Title: TG 18:0_18:0_18:2

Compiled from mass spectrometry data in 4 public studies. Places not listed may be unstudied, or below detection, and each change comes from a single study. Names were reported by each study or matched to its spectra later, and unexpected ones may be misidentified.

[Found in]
• lung (Canis lupus familiaris) — 1 study
• lung (Canis lupus familiaris with Toxocara canis) — 1 study
• colorectal tumor (Homo sapiens) — 1 study
• blood serum (Homo sapiens) — 1 study
• liver (Mus musculus) — 1 study